**Octanal**

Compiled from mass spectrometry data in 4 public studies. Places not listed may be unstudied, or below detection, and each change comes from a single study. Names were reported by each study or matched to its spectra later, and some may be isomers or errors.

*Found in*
• feces (Homo sapiens): 1 study
• longissimus dorsi muscle (Oryctolagus cuniculus): 1 study
• wine (Vitis vinifera with Saccharomyces cerevisiae with Torulaspora delbrueckii with Lachancea thermotolerans with Pichia kluyveri with Metschnikowia pulcherrima with Starmerella bacillaris with Kazachstania aerobia): 1 study
• cheese (microbial community with Bos taurus): 1 study

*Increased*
• ripening day 31 vs day 7, complete community — model smear-ripened cheese made from pasteurized cow's milk with a defined yeast and bacterial community — 2.5× (n=3, technical repeats)

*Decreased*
• Debaryomyces hansenii omitted vs complete community, day 31 — model smear-ripened cheese made from pasteurized cow's milk with a defined yeast and bacterial community — quantified only in complete, day 31 (n=3, technical repeats)